# Acylcarnitines, diacylglycerols and phospholipids in whole female fruit flies, positive-mode LC-MS/MS

Whole 10-day-old female Drosophila melanogaster were extracted with methyl tert-butyl ether and methanol, and the lipids were separated by reversed-phase chromatography and detected in positive ion mode. The flies came from four feeding regimes: a normal or a high-sugar diet, with or without the MEK inhibitor trametinib, which dampens Ras/MAPK signalling. Only lipid names are reported, pooled across all conditions.

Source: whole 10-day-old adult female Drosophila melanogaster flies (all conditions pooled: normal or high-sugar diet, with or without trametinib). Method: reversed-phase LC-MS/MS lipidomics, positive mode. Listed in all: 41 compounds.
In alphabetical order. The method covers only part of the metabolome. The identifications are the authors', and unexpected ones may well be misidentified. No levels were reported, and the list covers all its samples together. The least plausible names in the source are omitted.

  CAR 12:0
  CAR 14:0
  CAR 14:1
  CAR 16:0
  CAR 16:1
  CAR 18:0
  CAR 18:1
  CAR 18:2
  DG 14:0_14:0
  DG 14:0_16:1
  DG 14:1_16:1
  DG 16:0_16:1
  DG 16:0_18:1
  DG 16:1_16:1
  DG 16:1_18:1
  DG 18:0_18:1
  DG 18:1_18:1
  LPC 14:0
  LPC 16:0
  LPC 16:1
  LPC 18:1
  LPC 18:2
  LPE 16:1
  LPE 18:1
  LPE 18:2
  PC 14:0_16:1
  PC 16:0_16:1
  PC 16:1_16:1
  PC 16:1_18:1
  PC 16:1_18:2
  PC 18:0_18:1
  PE 14:0_14:0
  PE 14:0_16:1
  PE 16:0_16:1
  PE 16:0_18:1
  PE 16:1_16:1
  PE 16:1_18:1
  PE 16:1_18:2
  PE 18:0_18:1
  PE 18:1_18:1
  PS 18:1_18:1

Acylcarnitines with chains from 12 to 18 carbons were detected. These are the forms in which fatty acids enter mitochondria for beta-oxidation. The diacylglycerols carry the same chains seen in the phospholipids, including myristate (14:0) and the monounsaturated palmitoleate (16:1).